== Sterols and sphingolipids in mouse bone marrow-derived megakaryocytes after one day of thrombopoietin culture ==

Bone marrow cells from adult C57BL/6J mice were cultured with thrombopoietin to drive megakaryocyte differentiation. After one day, megakaryocytes were enriched on a BSA density gradient. A targeted LC-MS/MS panel then quantified free cholesterol, cholesteryl esters, sphingoid bases, ceramides, sphingomyelins and glycosphingolipids against internal standards, normalized to protein.

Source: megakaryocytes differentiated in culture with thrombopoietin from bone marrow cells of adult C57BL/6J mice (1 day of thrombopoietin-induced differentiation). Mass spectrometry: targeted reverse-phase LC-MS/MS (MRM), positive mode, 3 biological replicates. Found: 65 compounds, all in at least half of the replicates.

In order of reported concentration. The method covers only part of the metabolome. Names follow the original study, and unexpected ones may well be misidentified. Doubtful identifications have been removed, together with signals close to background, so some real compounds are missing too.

Rank,Molecule
1,ST 27:1;O
2,SM 18:1;O2/16:0
3,SM 18:1;O2/24:2
4,SM 18:1;O2/24:1
5,SM 18:1;O2/22:0
6,HexCer 18:1;O2/16:0
7,SM 18:1;O2/24:0
8,Cer 18:1;O2/24:0
9,CE 20:4
10,Cer 18:1;O2/24:1
11,SE 27:1/18:1
12,HexCer 18:1;O2/24:0
13,Cer 18:1;O2/16:0
14,SM 18:1;O2/18:0
15,HexCer 18:1;O2/22:0
16,SE 27:1/18:2
17,Cer 18:1;O2/22:0
18,Cer 18:1;O2/24:2
19,HexCer 18:1;O2/24:1
20,SM 18:1;O2/20:0
21,SE 27:1/16:1
22,SM 18:2;O2/16:0
23,CE 22:6
24,SM 18:0;O2/16:0
25,SE 27:1/16:0
26,Cer 18:1;O2/18:0
27,SE 27:1/18:0
28,Cer 18:1;O2/23:0
29,Cer 18:1;O2/20:0
30,HexCer 18:1;O2/20:0
31,HexCer 18:1;O2/23:0
32,Cer 18:2;O2/24:0
33,HexCer 18:1;O2/18:0
34,SPB 18:1;O2
35,SM 18:2;O2/18:0
36,Hex2Cer 18:1;O2/16:0
37,SM 18:2;O2/22:0
38,Hex2Cer 18:1;O2/24:0
39,Cer 18:0;O2/16:0
40,Hex2Cer 18:1;O2/24:1
41,Cer 18:1;O2/22:1
42,SM 18:0;O2/24:0
43,Hex2Cer 18:1;O2/22:0
44,Cer 18:2;O2/22:0
45,Cer 18:1;O2/23:1
46,SPB 18:0;O2
47,Cer 18:2;O2/16:0
48,Cer 18:1;O2/26:0
49,Cer 18:1;O2/26:1
50,Cer 18:0;O2/22:0
51,SM 18:2;O2/20:0
52,Cer 18:0;O2/24:1
53,SPBP 18:1;O2
54,SPBP 18:0;O2
55,Cer 18:2;O2/18:0
56,HexCer 18:1;O2/26:0
57,Cer 16:1;O2/16:0
58,Hex2Cer 18:1;O2/20:0
59,Cer 18:2;O2/20:0
60,HexCer 18:1;O2/26:1
61,Cer 18:0;O2/18:0
62,Cer 18:1;O2/16:0;O
63,SPB 18:2;O2
64,Cer 18:0;O2/26:1
65,Hex2Cer 18:1;O2/23:0

Free cholesterol far exceeds every other species measured, and sphingomyelins with 16:0, 24:2 and 24:1 chains lead the sphingolipids. The panel covers only sterols and sphingolipids, so glycerophospholipids and triglycerides are not represented. At this early stage the gradient-enriched cells are still immature and likely include other bone marrow cell types.